**Metabolites in stems of soybean cultivar Suinong14 at 85 days**

Stem tissue from soybean plants of the cultivar Suinong14 was collected 85 days after planting, during seed filling, and profiled by untargeted reverse-phase LC-MS in positive mode. Suinong14 is the recurrent parent of a chromosome segment substitution population derived from a cross with wild soybean.

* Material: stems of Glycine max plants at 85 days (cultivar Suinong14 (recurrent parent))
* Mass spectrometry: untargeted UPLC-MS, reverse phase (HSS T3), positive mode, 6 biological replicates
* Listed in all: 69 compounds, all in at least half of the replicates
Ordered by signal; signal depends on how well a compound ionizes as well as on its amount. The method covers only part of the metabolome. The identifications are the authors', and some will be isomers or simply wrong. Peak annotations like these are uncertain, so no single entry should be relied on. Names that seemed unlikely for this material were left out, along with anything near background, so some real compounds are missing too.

| rank | molecule |
| --- | --- |
| 1 | Soyasaponin I |
| 2 | Asparagine |
| 3 | Soyasaponin III |
| 4 | Ile-Leu |
| 5 | Jasmonic acid |
| 6 | Leu-Pro |
| 7 | Proline |
| 8 | Thr-Leu |
| 9 | Astragalin |
| 10 | Formononetin 7-O-glucoside-6''-O-malonate |
| 11 | Ile-Gln |
| 12 | Valine |
| 13 | 9-HODE |
| 14 | Guanine |
| 15 | Glu-Leu |
| 16 | Ile-Phe |
| 17 | His-Leu |
| 18 | Pantothenic acid |
| 19 | Lys-Leu |
| 20 | Ile-Val |
| 21 | Ile-Thr |
| 22 | 7-Methylguanine |
| 23 | Alanine |
| 24 | Aspartic acid |
| 25 | Thr-Phe |
| 26 | Ile-Arg |
| 27 | 1-(Malonylamino)cyclopropanecarboxylic acid |
| 28 | Leu-Ser |
| 29 | Lysine |
| 30 | Gln-Ile |
| 31 | Ser-Phe |
| 32 | Gly-Leu |
| 33 | Ala-Val |
| 34 | Ile-Ile |
| 35 | Ala-Ile |
| 36 | Threonine |
| 37 | Leu-Lys |
| 38 | Riboflavin |
| 39 | Phosphate |
| 40 | Daidzein |
| 41 | Glu-Phe |
| 42 | Ser-Leu |
| 43 | Pro-Ile |
| 44 | Leu-Ile |
| 45 | Pyridoxal |
| 46 | Lys-Phe |
| 47 | 2-Aminoadipic acid |
| 48 | Ala-Leu |
| 49 | N2-Acetylornithine |
| 50 | Deoxycytidine |
| 51 | Thymidine |
| 52 | N-Acetylglutamic acid |
| 53 | 1-Methyladenosine |
| 54 | CMP |
| 55 | Gln-Leu |
| 56 | Gly-Thr |
| 57 | Ser-Lys |
| 58 | Ala-Ala |
| 59 | His-Val |
| 60 | Ala-Tyr |
| 61 | Arg-Ser |
| 62 | Gln-Tyr |
| 63 | 5'-Methylthioadenosine |
| 64 | Nicotinamide |
| 65 | Vanillic acid |
| 66 | Lys-Glu |
| 67 | Gln-Lys |
| 68 | Cadaverine |
| 69 | Aconitic acid |

Soyasaponin I gives the strongest signal, and asparagine, a main form in which legumes move nitrogen through the vascular system toward developing seeds, ranks second. Jasmonic acid, the flavonol glycoside astragalin and the isoflavone conjugate formononetin 7-O-glucoside-6''-O-malonate are also prominent, along with many dipeptides.